Small molecules in caecal contents of Ross-308 broiler chickens (reverse-phase, negative ion mode)

Caecal contents from commercial Ross-308 broilers fed a wheat-soy diet were taken at slaughter on day 40. The birds had been managed against coccidiosis either with an in-feed ionophore or with an in-ovo Eimeria vaccine, and both groups are pooled here. The contents of the caeca reflect feed residues, host secretions and the metabolism of a dense fermenting microbial community.

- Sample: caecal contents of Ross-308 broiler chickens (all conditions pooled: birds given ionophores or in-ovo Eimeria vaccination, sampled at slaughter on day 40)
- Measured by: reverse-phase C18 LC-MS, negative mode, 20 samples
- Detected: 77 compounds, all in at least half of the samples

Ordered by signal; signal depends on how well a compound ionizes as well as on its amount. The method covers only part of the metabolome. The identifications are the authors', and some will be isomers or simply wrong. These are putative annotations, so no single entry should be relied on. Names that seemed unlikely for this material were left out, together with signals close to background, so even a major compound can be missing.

3-Methyl-2-oxovaleric acid; 2-Hydroxycaproic acid; Phenyllactic acid; Leucine; Arachidonic acid; 2-Hydroxy-3-methylbutyric acid; 2-Hydroxyglutaric acid; 2-Oxoglutaric acid; Benzoic acid; Linoleic acid; Sulfate; Oleic acid; Ornithine; Hydroxyphenyllactic acid; Malic acid; Lactic acid; 4-Pyridoxic acid; Aspartic acid; Phenylpyruvic acid; EPA.
Thymidine; Tryptophan; LPG 16:0; Imidazolepropionic acid; LPG 18:1; 2-Oxobutanoic acid; Dihomo-gamma-linolenic acid; N-Acetylalanine; Pyruvic acid; LPE 18:1; Deoxyuridine; 3-Hydroxy-3-methylglutaric acid; Inosine; Adrenic acid; Serine; Docosapentaenoic acid; Palmitoleic acid; Gluconic acid; Phosphate; Dihydrocaffeic acid.
2'-Deoxyinosine; Propionic acid; Glucuronic acid; Uridine; Arginine; Arabitol; p-Cresol sulfate; 12,13-DiHOME; Pro-Gly; Lithocholic acid; Mannitol; 2-Oxoadipic acid; LPE 18:2; FA 20:2; Citric acid; Hydrocinnamic acid; 2-Aminoadipic acid; Quinolinic acid; Gly-Leu; Myristic acid.
Stearic acid; 9,10-DiHOME; Pentadecanoic acid; FA 20:1; Stercobilin; Chenodeoxycholic acid; Hippuric acid; Xanthosine; FA 17:1; Glucose 6-phosphate; PG 16:0_18:1; cis-Aconitic acid; Deoxycholic acid; Taurochenodeoxycholic acid; 9,10,13-Trihydroxystearic acid; PI 16:0_18:1; Arachidic acid.

Branched-chain and aromatic amino acid fermentation products, including 3-methyl-2-oxovaleric acid, 2-hydroxy-3-methylbutyric acid and phenyllactic acid, lead the list together with leucine. Long-chain polyunsaturated fatty acids such as arachidonic and linoleic acid are also prominent.